Title: Chrysoeriol

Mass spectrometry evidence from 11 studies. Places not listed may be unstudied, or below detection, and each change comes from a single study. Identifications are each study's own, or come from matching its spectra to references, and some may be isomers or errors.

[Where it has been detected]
cecal contents (Mus musculus) [2 studies]
leaf (Bromus erectus) [1 study]
pistil (Clematis) [1 study]
leaf (Galium mollugo) [1 study]
leaf (Medicago x varia) [1 study]
feces (Mus musculus) [1 study]
grain (Oryza sativa) [1 study]
leaf (Plantago lanceolata) [1 study]
leaf (Plantago media) [1 study]
leaf (Ranunculus acris) [1 study]
cecal content (Rattus norvegicus) [1 study]
ear (Triticum aestivum) [1 study]
leaf (Vicia cracca) [1 study]
fine root (Vicia cracca) [1 study]
flower (Vitex negundo) [1 study]
stem (Vitex negundo) [1 study]
leaf (Vitex negundo) [1 study]
leaf (Vitis vinifera) [1 study]
pasture forage (microbial community) [1 study]

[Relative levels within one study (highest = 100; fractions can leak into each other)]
Vitex negundo: stem 100, leaf 37, flower 14

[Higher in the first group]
feces of female C57BL/6J mice | antibiotic treatment vs untreated | 9.3× (n=8)
mature unmilled grains of Asian rice (Oryza sativa) varieties | black rice varieties vs brown rice varieties | 5.2× (n=4)
mature unmilled grains of Asian rice (Oryza sativa) varieties | black rice varieties vs red rice varieties | 7.3× (n=24)
leaves of field-grown Vitis vinifera 'Malvasia Fina' vines | esca scorched leaves vs healthy vines | 1.8× (n=6)
leaves of field-grown Vitis vinifera 'Malvasia Fina' vines | esca scorched vs chlorotic leaves | 3.7× (n=6)

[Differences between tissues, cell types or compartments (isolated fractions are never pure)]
Vitex negundo | flower vs stem | 6.3× lower (n=3)
Vitex negundo | flower vs leaf | 2.1× lower (n=3)
Bromus erectus | leaf vs fine root | 25× higher (n=21)
Galium mollugo | leaf vs fine root | 51× higher (n=17)
Medicago x varia | leaf vs fine root | 23× higher (n=20)
Plantago lanceolata | leaf vs fine root | 66× higher (n=34); this study has 2 more such comparisons
Vitex negundo | stem vs leaf | 2.5× higher (n=3)